Title: Cortisone

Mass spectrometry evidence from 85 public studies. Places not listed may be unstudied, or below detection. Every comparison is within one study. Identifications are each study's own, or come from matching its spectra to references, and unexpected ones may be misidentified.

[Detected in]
blood serum (Homo sapiens) [27 studies]
blood plasma (Homo sapiens) [27 studies]
urine (Homo sapiens) [6 studies]
blood plasma (Bos taurus) [3 studies]
saliva (Homo sapiens) [3 studies]
cerebrospinal fluid (Homo sapiens) [2 studies]
sputum (Homo sapiens) [2 studies]
blood serum (Sus scrofa) [2 studies]
blood serum (Felis catus) [1 study]
HCCLM3 cells (Homo sapiens) [1 study]
myometrium (Homo sapiens) [1 study]
H1792 cells (Homo sapiens) [1 study]
colostrum (Homo sapiens) [1 study]
dried blood spot (Homo sapiens) [1 study]
breast milk (Homo sapiens) [1 study]
platelets (Homo sapiens) [1 study]
bronchial epithelial lining fluid (Homo sapiens) [1 study]
feces (Homo sapiens) [1 study]
pancreas (Homo sapiens) [1 study]
blood serum (Oreochromis niloticus) [1 study]
blood plasma (Ovis aries) [1 study]
blood serum (Ovis aries) [1 study]

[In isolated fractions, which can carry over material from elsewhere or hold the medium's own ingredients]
urine, extracellular vesicles (Homo sapiens) [1 study]

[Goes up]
Nitroproston vs saline vehicle, 18 min after i.v. injection [blood plasma of Chinchilla rabbits]: 2.5× (n=6)
Nitroproston vs saline vehicle, 24 min after i.v. injection [blood plasma of Chinchilla rabbits]: 3× (n=6)
Nitroproston vs saline vehicle, 60 min after i.v. injection [blood plasma of Chinchilla rabbits]: 7.9× (n=6)

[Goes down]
fatal vs asymptomatic COVID-19 [serum of adult COVID-19 patients without major comorbidities]: 1.7× (n=16)